## Plasma triacylglycerol species in healthy adults 4 h after a high-carbohydrate breakfast versus the fasted state

Healthy volunteers ate a day of high-carbohydrate meals while drinking deuterium-labelled water, fasted overnight, and gave a fasting blood sample. They then ate a carbohydrate-rich breakfast, with plasma sampled hourly, and lunch followed at 4 h. De novo lipogenesis, the liver's conversion of surplus carbohydrate into fatty acids, mainly makes palmitate, which is then elongated and desaturated to stearate and oleate. Triacylglycerols rich in these fatty acids have been linked to fatty liver. Lipids were measured by direct-infusion mass spectrometry, so each species is a sum composition of total carbons and double bonds.

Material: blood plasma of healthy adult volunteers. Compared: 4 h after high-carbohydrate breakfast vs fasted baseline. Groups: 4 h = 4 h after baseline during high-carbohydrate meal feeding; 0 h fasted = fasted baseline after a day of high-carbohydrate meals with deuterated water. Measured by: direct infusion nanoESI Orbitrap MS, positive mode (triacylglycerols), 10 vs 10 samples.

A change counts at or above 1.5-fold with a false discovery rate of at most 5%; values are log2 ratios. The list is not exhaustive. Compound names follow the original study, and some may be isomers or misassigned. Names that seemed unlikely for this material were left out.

Of 35 compounds compared, 13 were higher and none lower in “4 h” than in “0 h fasted”.

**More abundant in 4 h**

| metabolite | log2 ratio | same direction in | q |
| --- | --- | --- | --- |
| TG 48:0 | +4.9 | 10/10 | 3e-06 |
| TG 46:2 | +4.5 | 10/10 | 2e-05 |
| TG 46:1 | +4.3 | 10/10 | 6e-06 |
| TG 49:1 | +3.4 | 10/10 | 1e-05 |
| TG 49:2 | +2.6 | 10/10 | 0.0001 |
| TG 48:3 | +2.3 | 10/10 | 0.001 |
| TG 48:1 | +2.1 | 10/10 | 6e-05 |
| TG 48:2 | +1.8 | 10/10 | 0.0004 |
| TG 50:1 | +1.3 | 10/10 | 0.001 |
| TG 51:3 | +1.0 | 9/10 | 0.04 |
| TG 51:2 | +0.9 | 10/10 | 0.03 |
| TG 50:2 | +0.8 | 10/10 | 0.04 |
| TG 54:2 | +0.7 | 9/10 | 0.04 |

The species that rose most carry 46–50 acyl carbons with few double bonds, consistent with palmitate-, stearate- and oleate-rich triacylglycerols. Odd-chain species (49:1, 49:2, 51:2, 51:3) also rose, and because odd-chain fatty acids come mainly from the diet rather than de novo lipogenesis, part of the increase may come from fat in the meal.